## Metabolites detected in untreated porcine immature Sertoli cells by negative-mode LC-MS

Sertoli cells support developing germ cells in the testis, and immature Sertoli cells from young pigs are used in culture to study how drugs affect their growth and metabolism. These untreated cells served as controls in a study of chloroquine. Cell pellets were extracted with organic solvent and analysed by untargeted reverse-phase LC-MS in negative ionisation mode.

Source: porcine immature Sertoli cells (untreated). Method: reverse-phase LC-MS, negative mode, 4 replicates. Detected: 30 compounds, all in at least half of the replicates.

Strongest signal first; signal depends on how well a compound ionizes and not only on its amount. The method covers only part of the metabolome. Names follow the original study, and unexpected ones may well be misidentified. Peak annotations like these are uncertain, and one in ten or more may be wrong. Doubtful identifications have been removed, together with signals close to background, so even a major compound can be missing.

- Glutamic acid
- Malic acid
- Tyrosine
- Inosine
- GMP
- NAD+
- Cytidine
- CMP
- Histidine
- Cysteine
- IMP
- Citric acid
- Uridine
- N-Acetylneuraminic acid
- Cystine
- Methionine
- Guanine
- 2-Oxobutanoic acid
- Succinic acid
- Isocitric acid
- Pyrophosphate
- Ketoleucine
- 3-Hydroxybutyric acid
- Arachidonic acid
- CDP-ethanolamine
- Pyroglutamic acid
- PAPS
- 3-Methyl-2-oxovaleric acid
- Adenylosuccinic acid
- Xanthine

Glutamate dominates the list, followed by malate and tyrosine, then nucleosides and nucleotides, NAD+ and further TCA-cycle acids such as citrate. This is the expected make-up of a polar extract from proliferating cultured cells. Signal intensities in untargeted LC-MS depend on how readily each compound ionises, so ranks are only a rough guide to amounts.